**PS 18:1_20:4**

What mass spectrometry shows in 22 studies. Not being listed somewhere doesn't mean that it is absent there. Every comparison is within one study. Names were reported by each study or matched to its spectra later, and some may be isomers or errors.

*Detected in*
- liver (Mus musculus)  3 studies
- antler tip mesenchyme (Cervus nippon)  1 study
- HCCLM3 cells (Homo sapiens)  1 study
- colorectal tumor (Homo sapiens)  1 study
- platelets (Homo sapiens)  1 study
- urine (Homo sapiens)  1 study
- OVCAR-8 cells (Homo sapiens)  1 study
- PANC-1 cells (Homo sapiens)  1 study
- SW1990 cells (Homo sapiens)  1 study
- EO771 cells (Mus musculus)  1 study
- heart (Mus musculus)  1 study
- medial prefrontal cortex (Mus musculus)  1 study
- skin (Mus musculus)  1 study
- C2C12 cells (Mus musculus)  1 study
- brain (Mus musculus)  1 study
- kidney (Mus musculus)  1 study
- bone marrow-derived megakaryocytes (Mus musculus)  1 study
- cerebral cortex (Mus musculus)  1 study
- blubber (Tursiops truncatus)  1 study

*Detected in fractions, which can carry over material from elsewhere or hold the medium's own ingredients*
- brain, synaptic junctions (Mus musculus)  1 study

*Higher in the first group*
- high altitude (4250 m) vs low altitude (2960 m) population — liver of adult male wild toad-headed lizards (Phrynocephalus vlangalii) — 1.9x (n=10)

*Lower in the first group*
- high-fat diet vs normal control chow — kidneys of 8-month-old female C57BL/6J mice — 2.2x (n=3)
- hepatocyte PGC-1α4 overexpression vs Alb-Cre control, females on MASLD diet — liver of female mice fed a high-fat, high-fructose, cholesterol-rich diet — 2.1x (n=10)
- hepatocyte PGC-1α4 overexpression vs Alb-Cre control, males on MASLD diet — liver of male mice fed a high-fat, high-fructose, cholesterol-rich diet — 1.9x (n=11)